# Ala-Pro

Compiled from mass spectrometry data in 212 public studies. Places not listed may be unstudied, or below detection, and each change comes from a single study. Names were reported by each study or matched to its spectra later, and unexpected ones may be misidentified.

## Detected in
  feces (Mus musculus); 33 studies
  feces (Homo sapiens); 23 studies
  cecal contents (Mus musculus); 7 studies
  liver (Mus musculus); 7 studies
  rumen fluid (Bos taurus); 6 studies
  intestinal contents (Mus musculus); 4 studies
  colon contents (Mus musculus); 4 studies
  blood serum (Homo sapiens); 3 studies
  blood serum (Mus musculus); 3 studies
  feces (Bos taurus); 2 studies
  rumen fluid (Capra hircus); 2 studies
  liver (Eleutheronema tetradactylum); 2 studies
  cecal contents (Gallus gallus); 2 studies
  blood plasma (Homo sapiens); 2 studies
  AGS cells (Homo sapiens); 2 studies
  saliva (Homo sapiens); 2 studies
  colon (Mus musculus); 2 studies
  liver (Oncorhynchus mykiss); 2 studies
  rumen fluid (Ovis aries); 2 studies
  feces (Sus scrofa); 2 studies
  colon contents (Sus scrofa); 2 studies
  intestinal contents (Acrossocheilus fasciatus); 1 study
  cultured cells (Alexandrium pacificum); 1 study
  jejunal contents (Anas platyrhynchos); 1 study
  leaf (Arabidopsis thaliana); 1 study
  leaf (Arabidopsis thaliana with Pseudomonas syringae); 1 study
  leaf (Arachis hypogaea); 1 study
  mycelium (Aspergillus fumigatus); 1 study
  fruiting body (Auricularia heimuer); 1 study
  leaf (Avena sativa); 1 study
  cultured cells (Bacillus siamensis); 1 study
  whole organism (Bombyx mori); 1 study
  whole larva (Bombyx mori); 1 study
  rumen fluid (Bos grunniens); 1 study
  liver (Bos taurus); 1 study
  rumen epithelium (Bos taurus); 1 study
  jejunal contents (Bos taurus); 1 study
  blood serum (Bos taurus); 1 study
  rectal contents (Bos taurus); 1 study
  mammary epithelial cells (Bos taurus); 1 study
  blood plasma (Canis lupus familiaris); 1 study
  rectal contents (Capra hircus); 1 study
  feces (Capra hircus); 1 study
  ovary (Capra hircus); 1 study
  antler tip mesenchyme (Cervus nippon); 1 study
  cultured cells (Chlorella); 1 study
  cultured cells (Chlorella sp.); 1 study
  cultured cells (Chromochloris zofingiensis); 1 study
  pistil (Clematis); 1 study
  root (Cucurbita pepo); 1 study
  hindgut (Cyprinus carpio); 1 study
  hindgut (Cyprinus carpio with Aeromonas hydrophila); 1 study
  intestinal contents (Cyprinus carpio); 1 study
  mycelium (Cytospora chrysosperma); 1 study
  tuber (Dioscorea polystachya); 1 study
  head (Drosophila melanogaster); 1 study
  gut (Eisenia fetida); 1 study
  brain (Eleutheronema tetradactylum); 1 study
  intestine (Eleutheronema tetradactylum); 1 study
  ileal contents (Gallus gallus); 1 study
  cecum (Gallus gallus); 1 study
  leaf (Ginkgo biloba); 1 study
  cultured cells (Hannaella zeae); 1 study
  liver (Homo sapiens); 1 study
  T47D cells (Homo sapiens); 1 study
  HAP1 cells (Homo sapiens); 1 study
  stomach (Homo sapiens); 1 study
  colon (Homo sapiens); 1 study
  THLE-2 cells (Homo sapiens); 1 study
  breast milk (Homo sapiens); 1 study
  skin fibroblasts (Homo sapiens); 1 study
  seminal plasma (Homo sapiens); 1 study
  platelets (Homo sapiens); 1 study
  glioma cells (Homo sapiens); 1 study
  AGS cells (Homo sapiens with Helicobacter pylori); 1 study
  AGS cells (Homo sapiens with Helicobacter pylori with Latilactobacillus sakei); 1 study
  semen (Homo sapiens); 1 study
  H9 embryonic stem cells (Homo sapiens); 1 study
  urine (Homo sapiens); 1 study
  synovial fluid (Homo sapiens); 1 study
  anterior insular cortex (Macaca fascicularis); 1 study
  parietal cortex (Macaca fascicularis); 1 study
  primary visual cortex (Macaca fascicularis); 1 study
  colon (Macaca fascicularis); 1 study
  intestinal contents (Micropterus salmoides); 1 study
  duodenal contents (Mus musculus); 1 study
  jejunal contents (Mus musculus); 1 study
  ileal contents (Mus musculus); 1 study
  heart (Mus musculus); 1 study
  feces (Mus musculus with Chlamydia muridarum); 1 study
  oral squamous cell carcinoma (Mus musculus); 1 study
  feces (Mus musculus with Rhizopus microsporus); 1 study
  feces (Mus musculus with Limosilactobacillus fermentum); 1 study
  blood plasma (Mus musculus); 1 study
  intestine (Mus musculus); 1 study
  colonic contents (Mus musculus); 1 study
  bone marrow stromal cells (Mus musculus); 1 study
  cultured cells (Nostoc sp.); 1 study
  rumen contents (Ovis aries); 1 study
  feces (Panthera tigris altaica); 1 study
  gill (Penaeus vannamei); 1 study
  hemolymph (Plagiodera versicolora); 1 study
  leaf (Populus deltoides); 1 study
  phloem (Populus deltoides); 1 study
  cultured cells (Proteus mirabilis); 1 study
  blood plasma (Rattus norvegicus); 1 study
  blood serum (Rattus norvegicus); 1 study
  liver (Rattus norvegicus); 1 study
  colon (Rattus norvegicus); 1 study
  esophagus (Rattus norvegicus); 1 study
  intestinal contents (Rattus norvegicus); 1 study
  feces (Rhinolophus ferrumequinum); 1 study
  intestine (Seriola dumerili); 1 study
  midgut (Sesamia inferens); 1 study
  intestinal contents (Siniperca chuatsi); 1 study
  cultured cells (Staphylococcus aureus); 1 study
  cultured cells (Streptomyces virginiae); 1 study
  blood serum (Sus scrofa); 1 study
  blood plasma (Sus scrofa); 1 study
  feces (Trachemys scripta elegans); 1 study
  anther (Triticum aestivum with Fusarium graminearum); 1 study
  bloodstream form (Trypanosoma brucei); 1 study
  seed (Vicia faba); 1 study
  pasture forage (microbial community); 1 study
  compost (microbial community); 1 study
  forest soil (microbial community); 1 study
  compost (microbial community with Agaricus bisporus); 1 study
  hindgut (microbial community with Bombus terrestris); 1 study

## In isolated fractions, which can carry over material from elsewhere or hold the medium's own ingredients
  cultured cells, culture medium (Bacillus subtilis); 1 study
  duodenum, mucus (Camelus bactrianus); 1 study
  jejunum, mucus (Camelus bactrianus); 1 study
  ileum, mucus (Camelus bactrianus); 1 study
  flower, culture medium (Dendrobium officinale); 1 study
  culture medium (Escherichia coli); 1 study
  root, root exudates (Glycine max); 1 study
  blastocyst, culture medium (Homo sapiens); 1 study
  cultured cells, culture medium (Limosilactobacillus fermentum); 1 study
  cultured cells, culture medium (Rhizopus microsporus); 1 study
  cultured cells, culture medium (Saccharomyces cerevisiae); 1 study
  cultured cells, culture medium (Saccharomyces cerevisiae with Weissella confusa); 1 study
  cultured cells, culture medium (Streptomyces sp. HU2014); 1 study
  cultured cells, culture medium (Weissella confusa); 1 study
  cultured cells, culture medium (microbial community); 1 study
  gut microbiome culture, culture medium (microbial community); 1 study

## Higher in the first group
  cultured bloodstream-form Trypanosoma brucei Lister 427 cells | acoziborole-resistant vs wild type, both with acoziborole | 1.7-fold (n=4)
  LB broth culture supernatant for Sphingomonas paucimobilis | Sphingomonas paucimobilis-conditioned vs uninoculated LB medium | 2.1-fold (n=3)
  culture supernatants of vaginal bacteria | co-culture with Lactobacillus crispatus vs Gardnerella vaginalis alone | 6.2-fold (n=3)
  culture supernatants of vaginal bacteria | co-culture with Lactobacillus iners vs Gardnerella vaginalis alone | 3.1-fold (n=3)
  feces of C57BL/6J mice | DSS-induced colitis vs control | 4.5-fold (n=5)
  hemolymph of third-instar Plagiodera versicolora larvae | Rosenbergiella nectarea mono-colonization vs germ-free | 2.8-fold (n=3)
  leaves of Populus deltoides 'Shalinyang' poplar trees | Asian longhorned beetle adult feeding (48 h) vs no beetles | 13-fold (n=3)
  infiltrated local rosette leaves of 4-5-week-old Arabidopsis thaliana Col-0 plants | virulent Psm ES4326 vs mock infiltration (48 h), local leaves | 3.2-fold (n=6)
  liver of C57BL/6J mice | Ace2 knockout vs wild type | 3.8-fold (n=5)
  developing seeds of Vicia faba | 45 vs 30 days after anthesis, grain cultivar QiDou No.2 | 2.8-fold (n=6)
  developing seeds of Vicia faba | 45 vs 30 days after anthesis, vegetable cultivar TongCanXian No.7 | 3.9-fold (n=6)
  seminal plasma of men | gonadotropin-treated idiopathic hypogonadotropic hypogonadism vs healthy | 3.4-fold (n=13)
  tubers of 'Tiegun' yam (Dioscorea polystachya) | 120 vs 90 days after planting | 2.9-fold (n=6)
  tubers of 'Tiegun' yam (Dioscorea polystachya) | 150 vs 90 days after planting | 5.4-fold (n=6)
  tubers of 'Tiegun' yam (Dioscorea polystachya) | 180 vs 90 days after planting | 4.1-fold (n=6)

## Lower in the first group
  feces of specific pathogen-free mice | capsaicin (4 weeks) vs placebo | 4.6-fold (n=6)
  feces of female C57BL/6J mice | oral live C. muridarum vs SPG control, day 7 | 3.5-fold (n=6)
  feces of female C57BL/6J mice | live vs heat-inactivated oral C. muridarum, day 7 | 2.6-fold (n=6)
  feces of mice | DSS-induced colitis vs healthy | 2.9-fold (n=9)
  feces of male C57BL/6J mice | azithromycin exposure vs no antibiotic | 2.1-fold (n=10)
  feces of mice | high-fat diet vs control diet | 3.6-fold (n=3)